TG 48:5

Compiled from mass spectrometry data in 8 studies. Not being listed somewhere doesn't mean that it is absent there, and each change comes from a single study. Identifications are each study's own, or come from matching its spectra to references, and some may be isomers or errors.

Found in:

  whole body (Anopheles coluzzii with Plasmodium falciparum); 1 study
  cultured cells (Chaetoceros tenuissimus); 1 study
  blood (Homo sapiens); 1 study
  breast milk (Homo sapiens); 1 study
  blood plasma (Homo sapiens); 1 study
  liver (Mus musculus); 1 study
  brown adipose tissue (Mus musculus); 1 study
  ocean water column (microbial community); 1 study

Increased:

  hepatocyte PGC-1α4 overexpression vs Alb-Cre control, females on MASLD diet [liver of female mice fed a high-fat, high-fructose, cholesterol-rich diet]: 6.6x (n=10)
  hepatocyte PGC-1α4 overexpression vs Alb-Cre control, males on MASLD diet [liver of male mice fed a high-fat, high-fructose, cholesterol-rich diet]: 4.4x (n=11)